Metabolites in stool of 3-month-old human infants, positive-ion LC-MS

Infant stool was collected at home about three months after birth, frozen, and later extracted with methanol-water. The extracts were analysed by untargeted reverse-phase liquid chromatography-mass spectrometry in positive-ion mode. Compound names come from database matching. Milk is the main food at this age.

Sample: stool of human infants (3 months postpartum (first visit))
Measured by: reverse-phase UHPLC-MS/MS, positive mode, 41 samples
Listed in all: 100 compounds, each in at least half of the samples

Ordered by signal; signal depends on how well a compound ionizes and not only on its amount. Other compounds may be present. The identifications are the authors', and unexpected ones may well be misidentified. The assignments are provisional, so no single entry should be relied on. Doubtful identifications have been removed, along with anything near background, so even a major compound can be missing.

Valine
Tryptophan
7-Methylguanine
Deoxycarnitine
Lacto-N-tetraose
CAR 10:0
Carnitine
Creatine
Alanine
Hypoxanthine
Riboflavin
Sphinganine
N6-Acetyllysine
Val-Leu
Histidine
Gly-Ile
7-Ketolithocholic acid
Citrulline
Ala-Pro
N2-Acetylornithine
Gln-Leu
Stercobilin
Tyr-Leu
N-Acetylphenylalanine
N-Acetylaspartic acid
Lys-Leu
Val-Ile
Thr-Val
CAR 2:0
CAR 8:0
Lys-Val
Ile-Val
SDMA
LPE 18:1
Guanine
CAR 3:0
N-Acetylmuramic acid
Cytosine
2-Methylbutyrylcarnitine
LPE 18:0
Ornithine
LPC 18:2
N-Acetylleucine
Thr-Phe
N-Acetyltyrosine
Gly-Phe
Asp-Val
Asp-Leu
Leu-Arg
Indole-3-carboxylic acid
Stercobilinogen
CAR 14:0
Phe-Leu
Pseudouridine
3-Methyluric acid
Met-Val
4-Hydroxyproline
Ser-Phe
Cystine
5-Hydroxyindoleacetic acid
Trp-Leu
Arg-Val
Spermidine
Lys-Phe
Gln-Val
Glycine
His-Trp
Lumichrome
Tyr-Phe
Asn-Val
Ile-Trp
Asn-Phe
Indole-3-acetic acid
Lys-Ala
Glu-Trp
Ala-Phe
Arg-Leu
Ile-Thr
Val-Val
Arg-Phe
Caffeine
LPE 18:2
Serotonin
Biotin
Thr-Trp
4-Hydroxybenzoic acid
Leu-Leu
Deoxyguanosine
Asparagine
Leu-Val
Gln-Lys
Asp-Lys
Daidzein
Lys-Lys
Val-Phe
Ferulic acid
Cyclo(Pro-Tyr)
Dihydrodaidzein
Tryptamine
1,7-Dimethyluric acid

Amino acids such as valine and tryptophan lead the list. Also prominent are the milk oligosaccharide lacto-N-tetraose, carnitine with several acylcarnitines, and creatine.